Metabolites in serum of control mice, negative-ion LC-MS

Serum was taken from control mice in a study of a mouse model of non-small cell lung cancer treated with gefitinib and the probiotic Lactobacillus rhamnosus GG. Small molecules were profiled by untargeted reverse-phase liquid chromatography–mass spectrometry in negative ion mode, which favours acids, fatty acids and anionic lipids.

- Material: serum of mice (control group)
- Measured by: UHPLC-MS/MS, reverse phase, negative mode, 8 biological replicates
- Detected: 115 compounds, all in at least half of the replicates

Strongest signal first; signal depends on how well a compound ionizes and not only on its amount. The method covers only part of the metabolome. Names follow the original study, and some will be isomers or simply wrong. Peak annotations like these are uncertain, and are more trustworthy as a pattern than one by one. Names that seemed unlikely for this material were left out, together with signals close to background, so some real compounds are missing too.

- Docosahexaenoic acid
- LPC 22:6
- Uric acid
- Citric acid
- Palmitic acid
- LPE 20:4
- LPI 20:4
- Adrenic acid
- Stearic acid
- LPC 16:1
- Ketoleucine
- LPC 18:2
- EPA
- Malic acid
- 3-Hydroxybutyric acid
- Pantothenic acid
- Docosapentaenoic acid
- Xanthosine
- Indoxyl sulfate
- Indolelactic acid
- PC 16:0_18:2
- LPE 18:1
- LPC 18:3
- LPC 14:0
- LPC 20:3
- LPI 22:6
- Arachidonic acid
- LPI 20:3
- LPC O-18:1
- FA 20:2
- Ascorbic acid
- Threonic acid
- LPC 20:1
- PC 18:2_20:4
- LPI 16:0
- PE O-18:1_22:6
- FA 20:1
- N-Acetyltryptophan
- LPA 18:2
- PC 16:0_22:6
- Isobutyrylglycine
- Azelaic acid
- LPI 18:1
- 4-Hydroxyphenyllactic acid
- Isovalerylglycine
- N-Acetylphenylalanine
- PC 18:0_22:6
- LPC 22:5
- Allantoin
- 2-Oxoglutaric acid
- PC 16:0_20:5
- LPC 20:5
- Glycerol 3-phosphate
- PC O-18:1_20:4
- PC O-16:0_18:2
- Dihomo-gamma-linolenic acid
- Pseudouridine
- Methylmalonic acid
- PC 17:0_20:4
- Gluconic acid
- LPC 20:0
- PC 17:0_22:6
- Taurochenodeoxycholic acid
- LPA 18:1
- LPE 18:0
- 2-Hydroxy-3-methylbutyric acid
- Citrulline
- Suberic acid
- 2-Oxobutanoic acid
- LPE 22:6
- LPE 16:1
- Thymidine
- PC O-16:1_20:4
- 2-Hydroxyisocaproic acid
- Glyceric acid
- LPA 18:0
- N-Acetyltyrosine
- Bilirubin
- Phenyllactic acid
- Acetylglycine
- 9,10-DiHOME
- Glutaric acid
- Uridine
- LPC 22:4
- LPC O-16:0
- PC 18:1_20:4
- PC 16:0_20:3
- PC O-18:0_20:4
- PE 18:1_20:4
- LPC 20:2
- Asparagine
- PE 16:0_22:6
- Deoxycholic acid
- PC O-18:0_22:6
- PE O-16:1_22:6
- PE O-18:1_22:4
- PE O-18:0_18:2
- N-Acetylmethionine
- Lysine
- Kynurenic acid
- Cholesterol sulfate
- PE 18:1_18:2
- PE O-16:0_22:6
- PE 16:0_18:2
- HexCer 18:1;O2/16:0
- PE 18:0_22:6
- Xanthurenic acid
- Inosine
- N-Acetylaspartic acid
- Kynurenine
- Lauric acid
- PE O-16:1_20:4
- Nonadecanoic acid
- Acetoacetic acid
- Inositol

Long-chain polyunsaturated fatty acids, led by docosahexaenoic acid, and lysophospholipids such as LPC 22:6 dominate the top of the list, along with uric and citric acid. Negative-mode ionization strongly favours carboxylic acids, so signal order reflects ionization efficiency as well as amount.